Plant hormones and their precursors in leaves of non-acclimated Polygonatum kingianum seedlings

Polygonatum kingianum is a perennial medicinal and edible herb from southwest China whose range and growth are limited by cold. The leaves came from one-year-old seedlings that were neither cold-acclimated nor frozen, and they serve as the baseline for a freezing experiment. A targeted panel measured auxins, cytokinins, gibberellins, jasmonates, abscisic acid, salicylates, strigolactones and ethylene-related compounds, together with some of their amino acid precursors.

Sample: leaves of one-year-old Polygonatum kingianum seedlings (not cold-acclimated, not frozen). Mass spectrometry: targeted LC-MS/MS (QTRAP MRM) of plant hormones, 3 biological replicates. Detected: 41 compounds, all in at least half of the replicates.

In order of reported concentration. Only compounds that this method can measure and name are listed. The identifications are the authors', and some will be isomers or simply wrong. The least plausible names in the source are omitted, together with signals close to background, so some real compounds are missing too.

rank	compound
1	Tryptophan
2	1-Aminocyclopropanecarboxylic acid
3	Phenylalanine
4	Indole
5	Methyl salicylate 2-O-glucoside
6	12-Hydroxyjasmonic acid
7	Salicylic acid glucoside
8	Abscisic acid
9	Gibberellin A29
10	Indole-3-acetyl-glucose
11	Tryptamine
12	Gibberellin A20
13	Abscisic acid glucose ester
14	Indole-3-acetic acid
15	Indole-3-carboxaldehyde
16	Jasmonic acid
17	trans-Zeatin O-glucoside
18	OPDA
19	trans-Zeatin riboside monophosphate
20	Jasmonoyl-ACC
21	Indolelactic acid
22	Indole-3-acetyl-aspartic acid
23	JA-Phe
24	Gibberellin A24
25	Jasmonoylisoleucine
26	cis-Zeatin riboside O-glucoside
27	Gibberellin A9
28	Isopentenyladenosine
29	GA19
30	Isopentenyladenine
31	2-Methylthio-cis-zeatin riboside
32	Dihydrozeatin 7-glucoside
33	Dihydrojasmonic acid
34	5-Deoxystrigol
35	Methyl indole-3-acetate
36	Gibberellin A4
37	meta-Topolin riboside
38	trans-Zeatin riboside
39	para-Topolin riboside
40	Gibberellin A7
41	IAA-Phe

The highest-ranked compounds are precursors or small building blocks and not active hormones: tryptophan, the ethylene precursor 1-aminocyclopropanecarboxylic acid, phenylalanine and indole. The salicylate conjugates methyl salicylate glucoside and salicylic acid glucoside come next. The jasmonate catabolite 12-hydroxyjasmonic acid ranks well above jasmonic acid itself.